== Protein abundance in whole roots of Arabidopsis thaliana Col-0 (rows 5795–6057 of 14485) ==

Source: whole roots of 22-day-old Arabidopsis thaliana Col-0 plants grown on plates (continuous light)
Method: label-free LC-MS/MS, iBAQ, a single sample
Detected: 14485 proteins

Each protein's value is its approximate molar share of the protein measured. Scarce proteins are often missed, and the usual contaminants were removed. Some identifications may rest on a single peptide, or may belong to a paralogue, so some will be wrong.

gene name	name	abundance (ppm)
CRYD	Cryptochrome DASH, chloroplastic/mitochondrial	10
CPK8	Calcium-dependent protein kinase 8	10
VPS35B	Vacuolar protein sorting-associated protein 35B	10
At4g19610	Nucleotide/nucleic acid binding protein	10
At1g10380	non-specific serine/threonine protein kinase	10
CEN	Protein CENTRORADIALIS-like	10
POLD1	DNA polymerase delta catalytic subunit	10
AT1G45688		10
LAF3	Protein LONG AFTER FAR-RED 3	10
NUP96	Nuclear pore complex protein NUP96	10
GALT6	Hydroxyproline O-galactosyltransferase GALT6	10
APSR1	Protein ALTERED PHOSPHATE STARVATION RESPONSE 1	10
AT2G01710		10
At5g60680	Senescence regulator	10
PLT4	Probable polyol transporter 4	10
DJA6	Chaperone protein dnaJ A6, chloroplastic	10
MOB1A	MOB kinase activator-like 1A	10
COL6	Zinc finger protein CONSTANS-LIKE 6	10
At1g50450	Saccharopine dehydrogenase NADP binding domain-containing protein	10
At1g31020	Thioredoxin O2, mitochondrial	10
RH30	DEAD-box ATP-dependent RNA helicase 30	10
KTI12	Protein KTI12 homolog	10
UGT72D1	UDP-glycosyltransferase 72D1	10
At5g15750	U3 small nucleolar ribonucleoprotein protein IMP3	10
At2g45900	(thale cress) hypothetical protein	10
At1g09160	Probable protein phosphatase 2C 5	10
At1g27430	GYF domain-containing protein	10
AT1G34350		10
DER1	Derlin-1	10
RPL13	Large ribosomal subunit protein uL13c	10
At5g40670	Cystinosin homolog	10
S-RBP11	Small RNA-binding protein 11, chloroplastic	10
GH3.6	Indole-3-acetic acid-amido synthetase GH3.6	10
LCR57	Putative defensin-like protein 179	10
At3g51270	Serine/threonine-protein kinase RIO2	10
At3g52170	DNA binding protein	10
ASD2	Alpha-L-arabinofuranosidase 2	10
At1g19320	Pathogenesis-related thaumatin superfamily protein	10
CBBY	CBBY-like protein	10
At1g09920	TRAF-type domain-containing protein	10
HAL3A	Phosphopantothenoylcysteine decarboxylase	10
At5g16150	Plastidic glucose transporter 4	10
SAC9	Probable phosphoinositide phosphatase SAC9	10
At5g55960	Transmembrane protein 245	10
AHL10	AT-hook motif nuclear-localized protein 10	10
CKB1	Casein kinase II subunit beta-1	10
KAKU4	Protein KAKU4	10
PME59	Probable pectinesterase/pectinesterase inhibitor 59	10
At3g45620	Transducin/WD40 repeat-like superfamily protein	10
ELC	Protein ELC	10
At5g44410	Berberine bridge enzyme-like 27	10
At3g03040	F-box protein At3g03040	10
RCF3	RNA-binding KH domain-containing protein RCF3	10
At3g52760	Protein YIP	10
At5g22040	At5g22040	10
PME32	Probable pectinesterase/pectinesterase inhibitor 32	10
At1g07310	Calcium-dependent lipid-binding (CaLB domain) family protein	10
TIC56	Protein TIC 56, chloroplastic	10
GT-2	Trihelix transcription factor GT-2	10
GN	ARF guanine-nucleotide exchange factor GNOM	10
PI4KA1	Phosphatidylinositol 4-kinase alpha 1	10
IPK1	Inositol-pentakisphosphate 2-kinase	10
MKK4	Mitogen-activated protein kinase kinase 4	10
FAX6	Protein FATTY ACID EXPORT 6	10
At4g25660	At4g25660	10
At5g60530	Late embryogenesis abundant (LEA) protein-like protein	10
At1g32460	F5D14.24 protein	10
GSTT3	Glutathione S-transferase T3	10
AT3G44850		9.9
SMC4	Structural maintenance of chromosomes protein 4	9.9
ACR3	ACT domain-containing protein ACR3	9.9
RFS4	Probable galactinol--sucrose galactosyltransferase 4	9.9
At5g61220	(thale cress) hypothetical protein	9.9
NUP160	Nuclear pore complex protein NUP160	9.9
LPXC5		9.9
FTSH9	ATP-dependent zinc metalloprotease FTSH 9, chloroplastic	9.9
AHL25	AT-hook motif nuclear-localized protein 25	9.9
At5g10060	Uncharacterized protein At5g10060	9.9
MES14	Putative methylesterase 14, chloroplastic	9.9
PRF3	Profilin-3	9.9
At1g78800	Alpha-1,3/1,6-mannosyltransferase ALG2	9.9
CYP71B15	Bifunctional dihydrocamalexate synthase/camalexin synthase	9.9
At4g16710	(thale cress) hypothetical protein	9.9
IQD29	Protein IQ-DOMAIN 29	9.9
ATP1	Probable pterin-4-alpha-carbinolamine dehydratase, chloroplastic	9.9
AT1G27540		9.9
At2g03270	DNA helicase	9.9
APUM1	Pumilio homolog 1	9.9
PAP29	Probable inactive purple acid phosphatase 29	9.9
IREH1	Probable serine/threonine protein kinase IREH1	9.9
APC1	Calcium-dependent mitochondrial ATP-magnesium/phosphate carrier protein 1	9.9
At4g39510	(thale cress) hypothetical protein	9.9
At1g30070	Calcyclin-binding protein	9.9
At2g43240	CMP-sialic acid transporter 2	9.9
At5g04060	Probable methyltransferase PMT7	9.9
RPL13AC	Large ribosomal subunit protein uL13x	9.9
At1g71790	F-actin-capping protein subunit beta	9.9
BRIZ2	BRAP2 RING ZnF UBP domain-containing protein 2	9.8
At3g20800	Cell differentiation protein RCD1 homolog	9.8
MRS2-11	Magnesium transporter MRS2-11, chloroplastic	9.8
ARS1	Protein ABA AND ROS SENSITIVE 1	9.8
At3g02910	Putative gamma-glutamylcyclotransferase At3g02910	9.8
At1g72170	MICOS complex subunit Mic10	9.8
PIP2-6	Probable aquaporin PIP2-6	9.8
GUX3	Putative UDP-glucuronate:xylan alpha-glucuronosyltransferase 3	9.8
JMJ14	Lysine-specific demethylase JMJ14	9.8
AIP2	E3 ubiquitin-protein ligase AIP2	9.8
APX5	L-ascorbate peroxidase 5, peroxisomal	9.8
DXS	1-deoxy-D-xylulose-5-phosphate synthase, chloroplastic	9.8
FTSH12	ATP-dependent zinc metalloprotease FTSH 12, chloroplastic	9.8
At4g11040	Probable protein phosphatase 2C 54	9.8
RPS8B	Small ribosomal subunit protein eS8y	9.8
EMB2369	Leucine--tRNA ligase, chloroplastic/mitochondrial	9.8
FIP2	FH protein interacting protein FIP2	9.8
MFT	Protein MOTHER of FT and TFL1	9.7
NAR1	Protein NAR1	9.7
At2g43670	Putative beta-1,3-glucanase, C terminal	9.7
At1g24300	GYF domain-containing protein	9.7
At4g32960	BRISC and BRCA1-A complex member 1	9.7
At2g29340	Tropinone reductase homolog At2g29340	9.7
AT5G37530		9.7
SSL7	Protein STRICTOSIDINE SYNTHASE-LIKE 7	9.7
UGT73B5	UDP-glycosyltransferase 73B5	9.7
BZIP68	bZIP transcription factor 68	9.7
At5g23110	Uncharacterized protein At5g23110	9.7
At1g21350	At1g21350	9.7
GAUT4	Probable galacturonosyltransferase 4	9.7
SYCO	Cysteine--tRNA ligase, chloroplastic/mitochondrial	9.7
BGAL3	Beta-galactosidase 3	9.7
PDL2	Pterin-4-alpha-carbinolamine dehydratase 2, mitochondrial	9.7
At4g24805	(thale cress) hypothetical protein	9.7
ENGASE2	Cytosolic endo-beta-N-acetylglucosaminidase 2	9.7
CCZ1B	Vacuolar fusion protein CCZ1 homolog B	9.7
TOP1A	DNA topoisomerase 1 alpha	9.7
At3g10780	Transmembrane emp24 domain-containing protein p24delta6	9.7
RH10	DEAD-box ATP-dependent RNA helicase 10	9.6
At1g71900	Probable magnesium transporter NIPA4	9.6
PANK1	Pantothenate kinase 1	9.6
AMC6	Metacaspase-6	9.6
At5g40020	Thaumatin-like protein	9.6
POX1	Proline dehydrogenase 1, mitochondrial	9.6
THO2	THO complex subunit 2	9.6
BAM3	Beta-amylase 3, chloroplastic	9.6
At5g61910	DCD (Development and Cell Death) domain protein	9.6
UTR3	UDP-galactose/UDP-glucose transporter 3	9.6
AIPP3	ASI1-immunoprecipitated protein 3	9.6
FPA	Flowering time control protein FPA	9.6
MAD2	Mitotic spindle checkpoint protein MAD2	9.6
At4g20330	Transcription initiation factor IIE subunit beta	9.6
AOX1B	Ubiquinol oxidase 1b, mitochondrial	9.6
At1g24267	BZIP transcription factor, putative (DUF1664)	9.6
At3g59830	non-specific serine/threonine protein kinase	9.6
CCME	Cytochrome c-type biogenesis protein CcmE homolog, mitochondrial	9.6
COX17-2	Cytochrome c oxidase copper chaperone 2	9.6
At1g70180	Sterile alpha motif (SAM) domain-containing protein	9.6
UBA2B	UBP1-associated protein 2B	9.6
MCTP6	Multiple C2 domain and transmembrane region protein 6	9.6
PAP1	Probable plastid-lipid-associated protein 1, chloroplastic	9.6
PBL1	Probable serine/threonine-protein kinase PBL1	9.6
RH13	DEAD-box ATP-dependent RNA helicase 13	9.6
HSL1	Receptor-like protein kinase HSL1	9.6
At3g49140	Uncharacterized protein At3g49140	9.6
At1g14220	F7A19.32 protein	9.5
At1g10865	Cytochrome C oxidase assembly factor	9.5
At4g17790	Uncharacterized protein At4g17790	9.5
FPP4	Filament-like plant protein 4	9.5
CML30	Calmodulin-like protein 30	9.5
At2g44200	At2g44200/F6E13.34	9.5
At1g80030	AT1G80030 protein	9.5
PDE338	Protein PIGMENT DEFECTIVE 338, chloroplastic	9.5
At3g24180	Non-lysosomal glucosylceramidase	9.5
AOX1A	Ubiquinol oxidase 1a, mitochondrial	9.5
At1g60995	Membralin-like protein At1g60995	9.5
CBP60C	Calmodulin-binding protein 60 C	9.5
SAC5	Phosphoinositide phosphatase SAC5	9.5
At3g09570	Lung seven transmembrane receptor family protein	9.5
RBL3	RHOMBOID-like protein 3	9.5
At3g14090	Exocyst subunit Exo70 family protein	9.5
NAPRT2	Nicotinate phosphoribosyltransferase 2	9.5
At4g12600	Ribosomal protein L7Ae/L30e/S12e/Gadd45 family protein	9.5
TBL16	Protein trichome birefringence-like 16	9.4
At2g40280	Probable methyltransferase PMT23	9.4
EPSIN3	Clathrin interactor EPSIN 3	9.4
At4g29670	Thioredoxin-like 2-2, chloroplastic	9.4
At5g41330	BTB/POZ domain-containing protein At5g41330	9.4
At5g50840	Alpha-taxilin-like protein	9.4
A70	Pathogen-associated molecular patterns-induced protein A70	9.4
PUB42	Putative U-box domain-containing protein 42	9.4
At1g04200	Dymeclin	9.4
OVA4	Tryptophan--tRNA ligase, chloroplastic/mitochondrial	9.4
At4g18070	AT4G18070 protein	9.4
At4g24730	Manganese-dependent ADP-ribose/CDP-alcohol diphosphatase	9.4
At3g27325	GPI inositol-deacylase	9.4
At1g64710	Alcohol dehydrogenase-like 4	9.4
At3g55600	At3g55600	9.4
CPK13	Calcium-dependent protein kinase 13	9.4
At2g20010	Gls protein (DUF810)	9.4
VPS24-1	Vacuolar protein sorting-associated protein 24 homolog 1	9.4
At3g08910	J domain-containing protein	9.4
ARR1	Two-component response regulator ARR1	9.4
rpl22	Large ribosomal subunit protein uL22c	9.4
ATG9	Autophagy-related protein 9	9.4
At4g17650	(thale cress) hypothetical protein	9.4
At3g15590	Pentatricopeptide repeat-containing protein At3g15590, mitochondrial	9.4
CSU2	Protein COP1 SUPPRESSOR 2	9.3
VHA-B3	V-type proton ATPase subunit B3	9.3
ATI2	ATG8-interacting protein 2	9.3
PROT2	Proline transporter 2	9.3
AT1G48550		9.3
AUG3	AUGMIN subunit 3	9.3
ALT3	Acyl-acyl carrier protein thioesterase ATL3, chloroplastic	9.3
At2g27900	AT2G27900 protein	9.3
At4g25870	At4g25870	9.3
At2g44360	Ecotropic viral integration site protein	9.3
RSA1	Protein SHORT ROOT IN SALT MEDIUM 1	9.3
NUDT14	Nudix hydrolase 14, chloroplastic	9.3
VIP4	Protein LEO1 homolog	9.3
At3g07030	Alba DNA/RNA-binding protein	9.3
At5g66550	Maf-like protein	9.3
At1g63210	Transcription elongation factor SPT6-like	9.3
PDK	[Pyruvate dehydrogenase (acetyl-transferring)] kinase, mitochondrial	9.3
GCP2	Gamma-tubulin complex component 2	9.3
At2g44230	At2g44230/F4I1.4	9.3
At1g14640	SWAP (Suppressor-of-White-APricot)/surp domain-containing protein	9.3
At5g12120	(thale cress) hypothetical protein	9.3
At3g13990	GBF-interacting protein 1 N-terminal domain-containing protein	9.3
VAD1	Protein VASCULAR ASSOCIATED DEATH 1, chloroplastic	9.3
PAPS1	Nuclear poly(A) polymerase 1	9.3
At1g71690	Uncharacterized protein	9.3
RLF	Cytochrome b5 domain-containing protein RLF	9.3
At3g05050	(thale cress) hypothetical protein	9.3
ALB4	ALBINO3-like protein 1, chloroplastic	9.3
PMP22	Peroxisomal membrane protein PMP22	9.2
At1g22970	Cyclin-D1-binding protein	9.2
ZW10	Centromere/kinetochore protein zw10 homolog	9.2
At3g42950	Polygalacturonase	9.2
PAT13	Probable protein S-acyltransferase 13	9.2
PLC9	Phosphoinositide phospholipase C 9	9.2
UXS6	UDP-glucuronic acid decarboxylase 6	9.2
CYTC-2	Cytochrome c-2	9.2
At1g26170	ARM repeat superfamily protein	9.2
PER25	Peroxidase 25	9.2
GLYR2	Glyoxylate/succinic semialdehyde reductase 2, chloroplastic	9.2
At2g37020	Translin family protein	9.2
At2g32150	Haloacid dehalogenase-like hydrolase (HAD) superfamily protein	9.2
At1g48090	Calcium-dependent lipid-binding family protein	9.2
TGD3	Protein TRIGALACTOSYLDIACYLGLYCEROL 3, chloroplastic	9.2
At1g76440	(thale cress) hypothetical protein	9.2
RABA1F	Ras-related protein RABA1f	9.2
At1g11240	Ribosomal RNA-processing protein 17	9.2
At2g27260	(thale cress) hypothetical protein	9.2
RPL18	Large ribosomal subunit protein uL18c	9.2
EMB2769		9.1
At3g24040	Glycosyltransferase	9.1
KIN7D	Kinesin-like protein KIN-7D, mitochondrial	9.1
At2g42310	Uncharacterized protein	9.1
FTSHI4	Probable inactive ATP-dependent zinc metalloprotease FTSHI 4, chloroplastic	9.1
PME33	Probable pectinesterase/pectinesterase inhibitor 33	9.1
RALFL22	Protein RALF-like 22	9.1
At5g45670	GDSL esterase/lipase At5g45670	9.1
MAP65-2	65-kDa microtubule-associated protein 2	9.1
At2g01070	Lung seven transmembrane receptor family protein	9.1
PCMP-E36	Pentatricopeptide repeat-containing protein At4g21300	9.1